# GlcCer 18:1;O2/24:1

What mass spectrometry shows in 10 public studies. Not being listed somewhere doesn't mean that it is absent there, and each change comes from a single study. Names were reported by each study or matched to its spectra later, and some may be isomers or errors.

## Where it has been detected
  blood serum (Homo sapiens)	3 studies
  blood plasma (Homo sapiens)	2 studies
  liver (Canis lupus familiaris)	1 study
  lung (Canis lupus familiaris)	1 study
  lung (Canis lupus familiaris with Toxocara canis)	1 study
  epidermis (Mus musculus)	1 study
  liver (Mus musculus)	1 study
  macrophages (Mus musculus)	1 study